17alpha-Hydroxypregnanolone glucuronide

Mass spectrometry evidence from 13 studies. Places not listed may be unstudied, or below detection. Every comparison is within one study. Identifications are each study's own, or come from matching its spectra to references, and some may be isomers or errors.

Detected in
- blood plasma (Homo sapiens) — 7 studies
- urine (Homo sapiens) — 3 studies
- blood serum (Homo sapiens) — 3 studies

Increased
- transplant recipients without GVHD (day 90) vs healthy sibling donors, in human EDTA blood plasma from adults in HLA-identical sibling stem cell transplant pairs: 3.4-fold (n=30)